**Hypoxanthine (entries 1 to 220 of 662)**

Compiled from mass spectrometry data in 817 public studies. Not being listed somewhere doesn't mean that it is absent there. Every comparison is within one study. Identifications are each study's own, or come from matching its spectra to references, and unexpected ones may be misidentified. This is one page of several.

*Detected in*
feces (Mus musculus)	56 studies
blood plasma (Homo sapiens)	52 studies
blood serum (Homo sapiens)	47 studies
feces (Homo sapiens)	39 studies
liver (Mus musculus)	32 studies
blood serum (Mus musculus)	32 studies
urine (Homo sapiens)	17 studies
cecal contents (Mus musculus)	13 studies
heart (Mus musculus)	11 studies
brain (Mus musculus)	11 studies
colon contents (Mus musculus)	9 studies
rumen fluid (Bos taurus)	8 studies
cultured cells (Escherichia coli)	6 studies
cecal contents (Gallus gallus)	6 studies
saliva (Homo sapiens)	6 studies
blood (Homo sapiens)	6 studies
intestinal contents (Mus musculus)	5 studies
blood plasma (Mus musculus)	5 studies
hippocampus (Mus musculus)	5 studies
colon (Mus musculus)	5 studies
bone marrow-derived macrophages (Mus musculus)	5 studies
cecal contents (Rattus norvegicus)	5 studies
feces (Rattus norvegicus)	5 studies
kidney (Mus musculus)	4 studies
blood serum (Ovis aries)	4 studies
blood serum (Rattus norvegicus)	4 studies
liver (Rattus norvegicus)	4 studies
cultured cells (Staphylococcus aureus)	4 studies
blood serum (Sus scrofa)	4 studies
blood serum (Bos taurus)	3 studies
larva (Danio rerio)	3 studies
head (Drosophila melanogaster)	3 studies
root (Glycine max)	3 studies
MDA-MB-231 cells (Homo sapiens)	3 studies
AGS cells (Homo sapiens)	3 studies
cerebrospinal fluid (Homo sapiens)	3 studies
cultured cells (Klebsiella pneumoniae)	3 studies
cerebral cortex (Mus musculus)	3 studies
gastrocnemius muscle (Mus musculus)	3 studies
feces (Sus scrofa)	3 studies
hindgut (Apis mellifera)	2 studies
leaf (Arabidopsis thaliana)	2 studies
rumen fluid (Bos grunniens)	2 studies
blood plasma (Bos taurus)	2 studies
rectal contents (Bos taurus)	2 studies
cultured cells (Candida glabrata)	2 studies
rumen fluid (Capra hircus)	2 studies
blood serum (Capra hircus)	2 studies
liver (Eleutheronema tetradactylum)	2 studies
blood plasma (Gallus gallus)	2 studies
blood serum (Gallus gallus)	2 studies
cultured cells (Helicobacter pylori)	2 studies
HEK293 cells (Homo sapiens)	2 studies
liver (Homo sapiens)	2 studies
nasal lavage fluid (Homo sapiens)	2 studies
seminal plasma (Homo sapiens)	2 studies
U2OS cells (Homo sapiens)	2 studies
synovial fluid (Homo sapiens)	2 studies
sputum (Homo sapiens)	2 studies
THP-1 cells (Homo sapiens)	2 studies
red blood cells (Homo sapiens)	2 studies
HepG2 cells (Homo sapiens)	2 studies
intestinal contents (Larimichthys crocea)	2 studies
testis (Mus musculus)	2 studies
placenta (Mus musculus)	2 studies
stomach (Mus musculus)	2 studies
tumor-associated macrophages (Mus musculus)	2 studies
RAW264.7 cells (Mus musculus)	2 studies
liver tumor (Mus musculus)	2 studies
quadriceps muscle (Mus musculus)	2 studies
liver (Oncorhynchus mykiss)	2 studies
grain (Oryza sativa)	2 studies
rumen fluid (Ovis aries)	2 studies
longissimus dorsi muscle (Ovis aries)	2 studies
blood plasma (Rattus norvegicus)	2 studies
kidney (Rattus norvegicus)	2 studies
cultured cells (Saccharomyces cerevisiae)	2 studies
cultured cells (Salmonella enterica)	2 studies
fruit (Solanum lycopersicum)	2 studies
cultured cells (Streptococcus pneumoniae)	2 studies
heart (Sus scrofa)	2 studies
immature Sertoli cells (Sus scrofa)	2 studies
biceps femoris muscle (Sus scrofa)	2 studies
blood plasma (Sus scrofa)	2 studies
milk (Sus scrofa)	2 studies
bloodstream form (Trypanosoma brucei)	2 studies
leaf (Vitis vinifera)	2 studies
cultured cells (Acidithiobacillus ferrooxidans)	1 study
cultured cells (Acinetobacter baumannii)	1 study
coral fragment (Acropora digitifera)	1 study
intestinal contents (Acrossocheilus fasciatus)	1 study
salivary gland (Aedes aegypti)	1 study
cultured cells (Aeromonas veronii)	1 study
skin (Ahaetulla prasina)	1 study
cultured cells (Alexandrium pacificum)	1 study
leaf (Amaranthus caudatus)	1 study
seed (Amaranthus caudatus)	1 study
leaf (Amaranthus cruentus)	1 study
leaf (Amaranthus hypochondriacus)	1 study
jejunal contents (Anas platyrhynchos)	1 study
skin (Anas platyrhynchos)	1 study
feces (Andrias davidianus)	1 study
larva (Anisakis simplex)	1 study
embryo (Anopheles gambiae)	1 study
hemolymph (Apis mellifera)	1 study
leaf (Arabidopsis thaliana with Botrytis cinerea)	1 study
whole plant (Arabidopsis thaliana)	1 study
cell suspension culture (Arabidopsis thaliana)	1 study
leaf (Arabidopsis thaliana with Pseudomonas syringae)	1 study
polyp (Aurelia coerulea)	1 study
polyp (Aurelia coerulea with Bacillus paramycoides)	1 study
fruiting body (Auricularia heimuer)	1 study
cultured cells (Auxenochlorella pyrenoidosa)	1 study
coelomic fluid (Azumapecten farreri)	1 study
cultured cells (Bacillus siamensis)	1 study
cultured cells (Bacteria)	1 study
brain (Bombus terrestris)	1 study
hemolymph (Bombus terrestris)	1 study
midgut (Bombyx mori)	1 study
whole larva (Bombyx mori)	1 study
jejunum (Bos grunniens)	1 study
jejunum (Bos grunniens with Escherichia coli)	1 study
jejunum (Bos grunniens with Escherichia coli with Pediococcus pentosaceus)	1 study
liver (Bos taurus)	1 study
rumen epithelium (Bos taurus)	1 study
feces (Bos taurus)	1 study
milk (Bos taurus)	1 study
jejunal contents (Bos taurus)	1 study
mammary gland (Bos taurus)	1 study
mammary epithelial cells (Bos taurus)	1 study
mesophyll cells (Brassica napus)	1 study
guard cells (Brassica napus)	1 study
milk (Camelus bactrianus)	1 study
cultured cells (Candida albicans)	1 study
ovary (Canis lupus familiaris)	1 study
blood serum (Canis lupus familiaris)	1 study
blood plasma (Capra hircus)	1 study
skeletal muscle (Capra hircus)	1 study
testis (Capra hircus)	1 study
rectal contents (Capra hircus)	1 study
feces (Capra hircus)	1 study
ovary (Capra hircus)	1 study
uterus (Capra hircus)	1 study
feces (Cervus elaphus)	1 study
antler tip mesenchyme (Cervus nippon)	1 study
cultured cells (Chaetoceros affinis)	1 study
seed (Chenopodium album)	1 study
seed (Chenopodium formosanum)	1 study
seed (Chenopodium quinoa)	1 study
cultured cells (Chlamydomonas reinhardtii)	1 study
fruit pith (Citrus reticulata)	1 study
pistil (Clematis)	1 study
cultured cells (Comamonas testosteroni)	1 study
visceral mass (Corbicula fluminea)	1 study
cultured cells (Coscinodiscus granii)	1 study
cultured cells (Coscinodiscus granii with Lagenisma coscinodisci)	1 study
CHO cells (Cricetulus griseus)	1 study
root (Cucurbita pepo)	1 study
hindgut (Cyprinus carpio)	1 study
hindgut (Cyprinus carpio with Aeromonas hydrophila)	1 study
intestinal contents (Cyprinus carpio)	1 study
mycelium (Cytospora chrysosperma)	1 study
xylem (Dalbergia odorifera)	1 study
larva (Danio rerio with Streptococcus pneumoniae)	1 study
intestine (Danio rerio)	1 study
mycelium (Diaporthe nobilis with Bacillus velezensis)	1 study
bulbil (Dioscorea polystachya)	1 study
carcass (Drosophila melanogaster)	1 study
whole body (Drosophila melanogaster)	1 study
hemolymph (Drosophila melanogaster)	1 study
muscle (Drosophila melanogaster)	1 study
brain (Eleutheronema tetradactylum)	1 study
intestine (Eleutheronema tetradactylum)	1 study
biofilm (Enterococcus faecalis)	1 study
epidermis (Epinephelus fuscoguttatus x Epinephelus lanceolatus)	1 study
cultured cells (Euglena gracilis)	1 study
blood serum (Felis catus)	1 study
feces (Felis catus)	1 study
root (Fragaria x ananassa)	1 study
mycelium (Fusarium oxysporum)	1 study
lung (Gallus gallus)	1 study
lung (Gallus gallus with Avian orthoavulavirus 1)	1 study
blood plasma (Gallus gallus with Mycoplasma synoviae)	1 study
seminal plasma (Gallus gallus)	1 study
jejunal contents (Gallus gallus)	1 study
feces (Gallus gallus)	1 study
liver (Gallus gallus)	1 study
subcutaneous adipose tissue (Gallus gallus domesticus)	1 study
tuber (Gastrodia elata with Heyndrickxia coagulans)	1 study
cultured cells (Gephyrocapsa oceanica)	1 study
tempeh (Glycine max with Rhizopus sp.)	1 study
cultured cells (Hannaella zeae)	1 study
nasal cavity (Homo sapiens)	1 study
HONE-1 cells (Homo sapiens)	1 study
HL-60 cells (Homo sapiens)	1 study
T47D cells (Homo sapiens)	1 study
MT-4 cells (Homo sapiens)	1 study
myometrium (Homo sapiens)	1 study
colorectal tumor (Homo sapiens)	1 study
carotid atherosclerotic plaque (Homo sapiens)	1 study
NCI-H2452 cells (Homo sapiens)	1 study
vaginal secretion (Homo sapiens)	1 study
aortic valve (Homo sapiens)	1 study
vagina (Homo sapiens)	1 study
brain organoids (Homo sapiens)	1 study
HCT116 cells (Homo sapiens)	1 study
Huh7 cells (Homo sapiens)	1 study
H1792 cells (Homo sapiens)	1 study
colostrum (Homo sapiens)	1 study
dried blood spot (Homo sapiens)	1 study
stomach (Homo sapiens)	1 study
diabetic foot ulcer (Homo sapiens with Staphylococcus aureus)	1 study
colon (Homo sapiens)	1 study
THLE-2 cells (Homo sapiens)	1 study
left atrial appendage (Homo sapiens)	1 study
thrombus (Homo sapiens)	1 study
nasal mucosa (Homo sapiens)	1 study
adipose tissue (Homo sapiens)	1 study
tear fluid (Homo sapiens)	1 study
platelets (Homo sapiens)	1 study